Urinary metabolites in chronic kidney disease versus healthy adults (positive-ion LC-MS)

Urine from patients with chronic kidney disease was compared with urine from healthy volunteers. Samples were profiled by untargeted reversed-phase LC-MS in positive ion mode. The kidney both clears waste and makes some metabolites itself. Guanidinoacetate, for example, is formed mainly in the kidney as the first step of creatine synthesis.

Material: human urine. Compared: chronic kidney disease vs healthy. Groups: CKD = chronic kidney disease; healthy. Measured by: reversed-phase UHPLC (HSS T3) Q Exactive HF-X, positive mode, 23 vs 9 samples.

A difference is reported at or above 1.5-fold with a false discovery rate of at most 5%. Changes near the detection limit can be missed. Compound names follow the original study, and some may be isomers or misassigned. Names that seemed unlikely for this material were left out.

Of 90 compounds compared, 16 were higher and 19 lower in “CKD” than in “healthy”.

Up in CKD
{"name": "3-Hydroxykynurenine", "fold change": "31×"}
{"name": "Methylguanidine", "fold change": "9.4×"}
{"name": "1-Methyluric acid", "fold change": "3.7×"}
{"name": "Kynurenine", "fold change": "3.2×"}
{"name": "5-Methyluridine", "fold change": "2.8×"}
{"name": "Neopterin", "fold change": "2.8×"}
{"name": "N-Acetylneuraminic acid", "fold change": "2.8×"}
{"name": "N-Acetyltyrosine", "fold change": "2.7×"}
{"name": "S-Adenosylhomocysteine", "fold change": "2.6×"}
{"name": "Phe-Asp", "fold change": "2.5×"}
{"name": "Pseudouridine", "fold change": "2.5×"}
{"name": "CAR 3:0;DC", "fold change": "2.1×"}
{"name": "Carnitine", "fold change": "1.8×"}
{"name": "Galactosylhydroxylysine", "fold change": "1.6×"}
{"name": "N-Acetylphenylalanine", "fold change": "1.6×"}
{"name": "Adipoylcarnitine", "fold change": "1.6×"}

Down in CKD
{"compound": "Guanidoacetic acid", "fold change": "13×"}
{"compound": "Cortisol", "fold change": "7.5×"}
{"compound": "1-Methylhistamine", "fold change": "5.4×"}
{"compound": "N1-Acetylspermidine", "fold change": "4.7×"}
{"compound": "Phe-Pro", "fold change": "3.5×"}
{"compound": "N8-Acetylspermidine", "fold change": "2.8×"}
{"compound": "Adenosine", "fold change": "2.7×"}
{"compound": "CAR 12:0", "fold change": "2.6×"}
{"compound": "Hypoxanthine", "fold change": "2.4×"}
{"compound": "7-Methylguanosine", "fold change": "2.4×"}
{"compound": "Pro-Asp", "fold change": "2.3×"}
{"compound": "7-Methylguanine", "fold change": "2.3×"}
{"compound": "CAR 10:0", "fold change": "2.2×"}
{"compound": "Tetrahydrocortisone", "fold change": "2.2×"}
{"compound": "5'-Methylthioadenosine", "fold change": "2.2×"}
{"compound": "1-Methyladenosine", "fold change": "1.9×"}
{"compound": "N-Acetylarginine", "fold change": "1.9×"}
{"compound": "Imidazolelactic acid", "fold change": "1.8×"}
{"compound": "Pantothenic acid", "fold change": "1.8×"}

Guanidoacetic acid is markedly lower in patients, in line with loss of renal synthesis. Cortisol and tetrahydrocortisone are also lower. Higher levels in patients are seen for methylguanidine, a uremic toxin, and for the tryptophan-pathway metabolites kynurenine and 3-hydroxykynurenine, together with neopterin and pseudouridine. Urine concentration differs between people, and patients may take medicines that affect excretion.